FA 18:2;O3

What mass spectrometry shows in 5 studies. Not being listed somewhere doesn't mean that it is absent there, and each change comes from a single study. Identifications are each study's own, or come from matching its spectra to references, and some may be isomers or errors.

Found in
* whole plant (Arabidopsis thaliana) | 1 study
* leaf (Arabidopsis thaliana) | 1 study
* leaf (Arabidopsis thaliana with Pseudomonas syringae) | 1 study
* leaf (Osmanthus fragrans) | 1 study
* leaf (Plantago lanceolata) | 1 study
* leaf (Populus deltoides) | 1 study
* phloem (Populus deltoides) | 1 study